Sedoheptulose 1,7-bisphosphate

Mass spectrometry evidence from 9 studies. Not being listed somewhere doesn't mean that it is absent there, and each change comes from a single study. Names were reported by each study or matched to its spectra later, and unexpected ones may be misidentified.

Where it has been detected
- cultured cells (Escherichia coli) — 2 studies
- NCI-H28 cells (Homo sapiens) — 1 study
- HEK293T cells (Homo sapiens) — 1 study
- SCC13 cells (Homo sapiens) — 1 study
- colon (Macaca fascicularis) — 1 study
- liver (Mus musculus) — 1 study
- cultured cells (Salmonella enterica) — 1 study
- leaf (Solanum habrochaites) — 1 study
- glandular trichome (Solanum habrochaites) — 1 study
- leaf (Solanum lycopersicum) — 1 study
- glandular trichome (Solanum lycopersicum) — 1 study